# Amine metabolites in SARS-CoV-2-infected human Calu-3 lung cells with and without spermine

Calu-3 human lung adenocarcinoma cells were infected with SARS-CoV-2 at a multiplicity of 0.1 for 24 hours, either in plain medium or in medium containing 100 µM spermine. Spermine is a polyamine that can be converted back to spermidine and putrescine in cells, and polyamines promote autophagy, which limits SARS-CoV-2 replication. Amine metabolites were measured by benzoyl chloride derivatization and liquid chromatography with mass spectrometry, scaled to cell counts.

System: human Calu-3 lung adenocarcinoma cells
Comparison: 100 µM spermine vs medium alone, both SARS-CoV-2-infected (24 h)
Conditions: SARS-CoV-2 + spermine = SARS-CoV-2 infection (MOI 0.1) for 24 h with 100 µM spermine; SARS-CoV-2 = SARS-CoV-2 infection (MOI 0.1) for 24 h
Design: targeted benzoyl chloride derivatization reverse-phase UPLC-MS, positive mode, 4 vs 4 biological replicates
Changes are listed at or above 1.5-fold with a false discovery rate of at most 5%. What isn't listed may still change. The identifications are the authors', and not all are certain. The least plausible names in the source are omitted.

Of 47 compounds tested, 3 were higher and none lower in “SARS-CoV-2 + spermine” than in “SARS-CoV-2”.

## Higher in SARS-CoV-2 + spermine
2-Aminobutyric acid; 10-fold, 4/4 agree
Spermidine; 2.3-fold, 4/4 agree
gamma-Glu-Cys; 1.7-fold, 4/4 agree

Few compounds pass the test, in line with a small effect of spermine on Calu-3 metabolism. Spermidine rises, which fits back-conversion of the added polyamine. 2-Aminobutyric acid shows the largest increase.